**Val-Ala**

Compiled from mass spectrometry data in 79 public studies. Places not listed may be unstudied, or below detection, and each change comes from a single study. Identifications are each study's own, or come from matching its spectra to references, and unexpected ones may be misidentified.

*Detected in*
feces (Mus musculus) [12 studies]
feces (Homo sapiens) [7 studies]
liver (Mus musculus) [6 studies]
saliva (Homo sapiens) [3 studies]
cecal contents (Gallus gallus) [2 studies]
cecal contents (Mus musculus) [2 studies]
intestinal contents (Acrossocheilus fasciatus) [1 study]
cultured cells (Aeromonas veronii) [1 study]
cultured cells (Alexandrium pacificum) [1 study]
fruiting body (Auricularia heimuer) [1 study]
whole larva (Bombyx mori) [1 study]
jejunal contents (Bos taurus) [1 study]
liver (Capra hircus) [1 study]
seed (Chenopodium formosanum) [1 study]
seed (Chenopodium quinoa) [1 study]
leaf (Chimonobambusa quadrangularis) [1 study]
pistil (Clematis) [1 study]
intestine (Ctenopharyngodon idella) [1 study]
intestinal contents (Cyprinus carpio) [1 study]
brain (Eleutheronema tetradactylum) [1 study]
intestine (Eleutheronema tetradactylum) [1 study]
cultured cells (Escherichia coli) [1 study]
mycelium (Fusarium oxysporum) [1 study]
blood serum (Gallus gallus) [1 study]
cultured cells (Helicobacter pylori) [1 study]
colorectal tumor (Homo sapiens) [1 study]
vagina (Homo sapiens) [1 study]
left atrial appendage (Homo sapiens) [1 study]
blood serum (Homo sapiens) [1 study]
A549 cells (Homo sapiens) [1 study]
A549 cells (Homo sapiens with Alphainfluenzavirus influenzae) [1 study]
cervicovaginal fluid (Homo sapiens) [1 study]
hepatopancreas (Macrobrachium rosenbergii) [1 study]
heart (Mus musculus) [1 study]
feces (Mus musculus with Rhizopus microsporus) [1 study]
hepatocellular carcinoma (Mus musculus) [1 study]
feces (Mus musculus with Saccharomyces boulardii) [1 study]
brain (Mus musculus) [1 study]
gut contents (Mus musculus) [1 study]
longissimus dorsi muscle (Oryctolagus cuniculus) [1 study]
rumen fluid (Ovis aries) [1 study]
longissimus dorsi muscle (Ovis aries) [1 study]
flower (Piper sarmentosum) [1 study]
fruit (Piper sarmentosum) [1 study]
fruiting body (Pleurotus geesteranus) [1 study]
colon (Rattus norvegicus) [1 study]
feces (Rattus norvegicus) [1 study]
INS-1 cells (Rattus norvegicus) [1 study]
cultured cells (Salmonella enterica) [1 study]
fruit (Solanum lycopersicum) [1 study]
cultured cells (Streptomyces coelicolor) [1 study]
mycelium (Verticillium dahliae) [1 study]
fermented vegetable (microbial community with Brassica napus with Allium chrysanthum) [1 study]
stinky tofu brine (microbial community with Glycine max) [1 study]

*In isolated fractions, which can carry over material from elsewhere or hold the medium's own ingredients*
cell suspension culture, soluble fraction (Arabidopsis thaliana) [1 study]
cultured cells, culture medium (Lacticaseibacillus rhamnosus) [1 study]
leaf surface, surface exudates (Lactuca sativa with Escherichia coli) [1 study]
cultured cells, culture medium (Limosilactobacillus fermentum) [1 study]
cultured cells, culture medium (Rhizopus microsporus) [1 study]
cultured cells, culture medium (Saccharomyces cerevisiae) [1 study]
cultured cells, extracellular vesicles (Shewanella oneidensis) [1 study]

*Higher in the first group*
lethal-dose etomidate vs control — brain tissue (cerebellum and olfactory bulbs removed) of mice — 2.1× (n=5)
high-fat diet vs control diet — feces of mice — 2.4× (n=3)
fermentation day 15 vs day 0 — Huang Suan fermented vegetable made from young rapeseed pods and Allium chrysanthum — 1.5× (n=3)

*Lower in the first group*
influenza A H1N1 (WSN) infection vs mock — human A549 lung adenocarcinoma cells — 1.9× (n=6)
sarafloxacin-resistant vs susceptible strain evolved from the same parent — Salmonella enterica serovar Typhimurium CICC21484 cells grown in LB to exponential phase — 3× (n=6)
post-cholecystectomy diarrhea vs healthy — human stool — 1.9× (n=17)